== Metabolites in stool of human mothers 3 months after delivery, negative-ion LC-MS ==

Mothers collected their own stool at home about three months after giving birth, froze it, and it was later extracted with methanol-water. The extracts were analysed by untargeted reverse-phase liquid chromatography-mass spectrometry in negative-ion mode. Compound names come from database matching.

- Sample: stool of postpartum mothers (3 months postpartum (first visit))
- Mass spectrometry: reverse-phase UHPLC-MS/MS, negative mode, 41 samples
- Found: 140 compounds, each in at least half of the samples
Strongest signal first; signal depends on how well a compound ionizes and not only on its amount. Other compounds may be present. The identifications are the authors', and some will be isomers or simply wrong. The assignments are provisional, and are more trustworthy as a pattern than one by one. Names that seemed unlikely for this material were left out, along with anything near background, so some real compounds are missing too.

- Deoxycholic acid
- 12alpha-Hydroxy-3-oxo-5beta-cholanoic acid
- Malic acid
- Succinic acid
- N-Acetylglutamic acid
- Glutaric acid
- Gluconic acid
- Uracil
- 9,10-DiHOME
- Enterolactone
- Citramalic acid
- Pyroglutamic acid
- Deoxyinosine
- Galactose
- 3-Methyl-2-oxovaleric acid
- Tyrosine
- Glycodeoxycholic acid
- Azelaic acid
- Pantothenic acid
- gamma-Glu-Val
- Citric acid
- Phenylalanine
- Uric acid
- 4-Pyridoxic acid
- Gly-Val
- Ile-Glu
- Deoxyuridine
- N-Acetylphenylalanine
- N-Acetylleucine
- Threonine
- Inosine
- Sebacic acid
- Nicotinic acid
- Ser-Ile
- 5-Aminopentanoic acid
- 2-Hydroxyvaleric acid
- Fucose
- gamma-Glu-Leu
- Riboflavin
- N-Acetylmethionine
- 5-Hydroxyindoleacetic acid
- 3-Hydroxybutyric acid
- 4-Hydroxyphenyllactic acid
- Leu-Glu
- Quinic acid
- Glutamine
- Urocanic acid
- Glyceric acid
- Val-Pro
- Adipic acid
- Orotic acid
- Val-Leu
- Serine
- Gly-Leu
- Hydroxyphenyllactic acid
- Xanthosine
- Glu-Val
- Glu-Leu
- 3-Hydroxy-3-methylglutaric acid
- Uridine
- N-Acetyltyrosine
- N-Acetylasparagine
- p-Cresol sulfate
- Ala-Ile
- N2-Acetylornithine
- Asn-Ile
- Thr-Ile
- Leu-Val
- Phe-Gly
- 1-Methyluric acid
- Indolelactic acid
- Guanosine
- Phosphate
- N6-Acetyllysine
- Fucosyllactose
- Ala-Ala
- Asp-Ile
- LPC 18:2
- Tyr-Pro
- Muramic acid
- Enterodiol
- Glu-Ile
- Protocatechuic acid
- Asn-Leu
- Thr-Leu
- LPE 18:2
- N-Acetylglutamine
- Dihydroorotic acid
- gamma-Glu-Ala
- Dihydrocaffeic acid
- Ile-Leu
- Asn-Val
- Gly-Pro
- gamma-Glu-Tyr
- Sorbitol
- Leu-Tyr
- LPE 18:1
- 2,3-Dihydroxybenzoic acid
- Suberic acid
- Ala-Thr
- Malonic acid
- 3-Hydroxybenzoic acid
- Arg-Leu
- Adenine
- Dihydrocaffeic acid 3-sulfate
- Val-Trp
- 3-Hydroxyanthranilic acid
- Leu-Phe
- Caffeic acid
- N-Acetylhistidine
- Asp-Phe
- Ile-Phe
- Imidazolelactic acid
- Taurine
- Gly-Tyr
- Pro-Leu
- Tyr-Val
- Cinnamoylglycine
- Glucosamine
- Val-Phe
- Aconitic acid
- Thr-Phe
- Val-Tyr
- Quinolinic acid
- Phe-Val
- Catechol
- Pyridoxal
- Phe-Asn
- Biliverdin
- Ser-Phe
- Thr-Trp
- Isovaleric acid
- Phenylpyruvic acid
- Histamine
- Trp-Val
- Trp-Gly
- Arg-Phe
- Phenol sulfate
- Lacto-N-difucohexaose
- Lacto-N-fucopentaose III

The secondary bile acid deoxycholic acid and its oxidized relative 12alpha-hydroxy-3-oxo-5beta-cholanoic acid top the list. Both are made by gut bacteria from host bile acids. Enterolactone also ranks high; it is a bacterial product of plant lignans in the diet.